TG 57:3

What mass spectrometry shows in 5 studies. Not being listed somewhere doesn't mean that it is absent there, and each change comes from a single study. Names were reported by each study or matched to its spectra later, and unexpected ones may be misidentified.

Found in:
• whole body (Anopheles coluzzii with Plasmodium falciparum)  1 study
• young adult (Caenorhabditis elegans)  1 study
• adult (Caenorhabditis elegans)  1 study
• breast milk (Homo sapiens)  1 study
• monocyte-derived macrophages (Homo sapiens with Mycobacterium tuberculosis)  1 study